Title: N-Feruloyltyramine

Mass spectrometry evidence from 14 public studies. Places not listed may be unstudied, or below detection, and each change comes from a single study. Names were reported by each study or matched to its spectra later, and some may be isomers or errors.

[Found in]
fruit (Solanum lycopersicum): 2 studies
fruit pith (Citrus reticulata): 1 study
root (Cucurbita pepo): 1 study
tuber (Dioscorea polystachya): 1 study
bract (Ephedra monosperma): 1 study
bud (Lycium barbarum): 1 study
leaf (Nicotiana benthamiana): 1 study
leaf (Nicotiana tabacum): 1 study
leaf (Solanum lycopersicum): 1 study
leaf (Solanum tuberosum): 1 study
rhizosphere soil (microbial community with Solanum lycopersicum): 1 study
rhizosphere soil (microbial community with Solanum lycopersicum with Ralstonia solanacearum): 1 study
rhizosphere soil (microbial community with Zea mays): 1 study

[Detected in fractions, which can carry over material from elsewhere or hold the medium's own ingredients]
root apoplastic fluid, culture medium (Brassica rapa with Pseudomonas sp.): 1 study

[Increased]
rhizosphere soil of tomato (Solanum lycopersicum) plants | Ralstonia solanacearum inoculated vs uninoculated, both at 25 °C | 3.5x (n=6)
rhizosphere soil of tomato (Solanum lycopersicum) plants | 35 °C vs 25 °C, both inoculated with Ralstonia solanacearum | 2.1x (n=6)
roots of Cucurbita pepo cv. Xinhu 105 seedlings | 200 mM NaCl vs water (1 day) | 2.1x (n=3)

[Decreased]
leaves of Nicotiana benthamiana plants | 35S::sp-GhJAZ24 transgenic vs wild type | 6x (n=6)
tubers of 'Tiegun' yam (Dioscorea polystachya) | 150 vs 90 days after planting | 14x (n=6)
tubers of 'Tiegun' yam (Dioscorea polystachya) | 180 vs 90 days after planting | 19x (n=6)